Metabolites in cecal contents of wild-type mice (negative-ion LC-MS)

Cecal contents were taken from untreated wild-type mice that served as controls in a study of how the intestinal mucus protein MUC2 affects acute pancreatitis. Cecal contents hold diet residues, bacterial products and host secretions together, so the profile reflects all three. Metabolites were surveyed by untargeted reverse-phase LC-MS in negative ion mode.

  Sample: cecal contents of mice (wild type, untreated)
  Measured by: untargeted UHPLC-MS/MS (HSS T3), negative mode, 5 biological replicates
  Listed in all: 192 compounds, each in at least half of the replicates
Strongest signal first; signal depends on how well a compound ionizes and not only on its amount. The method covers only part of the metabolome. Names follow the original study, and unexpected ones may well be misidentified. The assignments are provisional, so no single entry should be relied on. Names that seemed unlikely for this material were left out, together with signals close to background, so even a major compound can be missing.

  Deoxyinosine
  Hypoxanthine
  Glutamic acid
  Deoxycholic acid
  Pantothenic acid
  Enterolactone
  Leu-Asp
  N-Acetylglutamic acid
  Malic acid
  Uridine
  Val-Val
  Tyrosine
  Gluconic acid
  LPE 16:0
  LPE 18:1
  Pseudouridine
  Daidzein
  Leu-Leu
  Benzoic acid
  Ile-Pro
  2-Oxoglutaric acid
  3-Methyl-2-oxobutanoic acid
  Xanthosine
  Deoxyuridine
  LPE 18:0
  Glu-Ile
  Sebacic acid
  Nicotinic acid
  Aspartic acid
  Ile-Leu
  Suberic acid
  12-Ketodeoxycholic acid
  Genistein
  Phenylalanine
  LPC 16:0
  Ala-Val
  Ala-Leu
  4-Pyridoxic acid
  Citric acid
  Glu-Leu
  Ser-Val
  Val-Phe
  Orotic acid
  Thr-Leu
  Methionine
  N-Acetylneuraminic acid
  gamma-Glu-Gly
  Ile-Asn
  Ser-Ile
  Gln-Leu
  Gly-Leu
  Asn-Ile
  Thr-Pro
  Leu-Ala
  Leu-Phe
  Taurine
  N-Acetylgalactosamine
  Val-Asp
  Ferulic acid
  Gly-Met
  Val-Pro
  Gly-Tyr
  Kynurenic acid
  gamma-Glu-Ala
  Asn-Val
  Tryptophan
  Leu-Lys
  gamma-Glu-Phe
  gamma-Glu-Leu
  Enterodiol
  gamma-Glu-Ile
  Pro-Ala
  Leu-Ile
  gamma-Glu-Gln
  3-Deoxy-D-manno-octulosonic acid
  Val-Gln
  Uracil
  Lys-Ile
  Carbamoylaspartic acid
  Sedoheptulose 7-phosphate
  Val-Tyr
  Val-Met
  Ile-Phe
  Ile-Ile
  Ala-Phe
  13-HODE
  Glu-Val
  LPE 18:2
  4-Hydroxycinnamic acid
  Val-Ile
  Ile-Met
  Ser-Leu
  Ser-Met
  Thr-Val
  Riboflavin
  gamma-Glu-Met
  LPC 18:0
  Leu-Trp
  2-Hydroxybutyric acid
  His-Ile
  gamma-Glu-Tyr
  Threonine
  Asn-Tyr
  LPE 16:1
  Arg-Leu
  Isocitric acid
  dTMP
  Phosphate
  Asp-Ile
  Ala-Met
  Leu-Tyr
  Asp-Glu
  Gln-Ile
  Asn-Met
  4-Acetamidobutanoic acid
  Ile-Arg
  Thr-Met
  Gln-Val
  Leu-Arg
  3-(3-Hydroxyphenyl)propanoic acid
  Glyceric acid
  Dihydroorotic acid
  Ile-Trp
  Glycerol 1-phosphate
  Glycocholic acid
  Phe-Phe
  4-Hydroxybenzoic acid
  Xanthurenic acid
  Raffinose
  Gly-Pro
  Ala-Ala
  Desaminotyrosine
  Pro-Gln
  Gln-Ala
  3,4-Dihydroxyphenylacetic acid
  Ala-Asn
  GMP
  Ala-Trp
  5-Methylthioribose
  3-Hydroxybutyric acid
  Indican
  Leu-Met
  Dihydrocaffeic acid
  Serine
  Phe-Tyr
  Pro-Hyp
  Trp-Ile
  Lys-Phe
  Tyr-Phe
  Soyasaponin I
  Indolelactic acid
  Gln-Tyr
  3'-GMP
  Met-Leu
  Ala-Ile
  dCMP
  Met-Phe
  Ureidopropionic acid
  Ser-Gly
  Gln-Pro
  Arg-Val
  Ile-Thr
  Cytidine 3'-monophosphate
  dAMP
  Phenylacetic acid
  Trp-Leu
  Soyasapogenol B
  1-Methylxanthine
  AMP
  3-Hydroxyanthranilic acid
  Thr-Trp
  Ile-His
  Pro-Trp
  Thr-Ile
  Asp-Phe
  Phenol sulfate
  Gly-Lys
  dGMP
  Guanosine
  Caffeic acid
  Glu-Lys
  Met-Lys
  Phe-Gln
  Glycerophosphoethanolamine
  Biotin
  Glycitein
  p-Cresol sulfate
  3'-AMP
  Glucosamine
  Lumichrome
  dUMP
  Deoxycytidine

Purine breakdown products such as deoxyinosine and hypoxanthine rank at the top, next to glutamate and the bacterial secondary bile acid deoxycholic acid. Enterolactone is a lignan product that gut bacteria make from plant material in chow, and daidzein and genistein are soy isoflavones from the chow. Many small dipeptides appear, as expected from protein digestion in the gut lumen.